# Serum metabolites after 10 weeks of berberine in ApcMin/+ mice on a high-fat diet, positive ion mode

ApcMin/+ mice carry a truncating Apc mutation and develop intestinal adenomas. Male ApcMin/+ mice on a 60% fat diet were gavaged daily for 10 weeks with berberine (100 mg/kg) or water. Berberine is a poorly absorbed isoquinoline alkaloid from Coptis and related plants that acts largely within the gut, where it also alters the microbiota.

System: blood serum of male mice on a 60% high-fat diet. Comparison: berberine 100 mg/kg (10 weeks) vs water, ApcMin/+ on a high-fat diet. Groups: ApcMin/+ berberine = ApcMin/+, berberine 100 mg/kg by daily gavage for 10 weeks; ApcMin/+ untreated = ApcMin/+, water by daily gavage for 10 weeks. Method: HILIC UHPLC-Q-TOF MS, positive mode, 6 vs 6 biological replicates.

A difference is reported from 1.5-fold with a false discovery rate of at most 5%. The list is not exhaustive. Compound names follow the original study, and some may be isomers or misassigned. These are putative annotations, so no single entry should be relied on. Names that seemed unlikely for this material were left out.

Of 109 compounds tested, none was higher and 2 lower in “ApcMin/+ berberine” than in “ApcMin/+ untreated”.

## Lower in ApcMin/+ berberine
Arg-Pro: 5.1-fold, 6/6 agree; CAR 5:0: 2.2-fold, 6/6 agree.

Both the dipeptide Arg-Pro and the C5 acylcarnitine CAR 5:0 are lower with berberine. Both metabolites are higher in untreated ApcMin/+ mice than in wild-type mice, so treatment moves them back toward wild-type levels.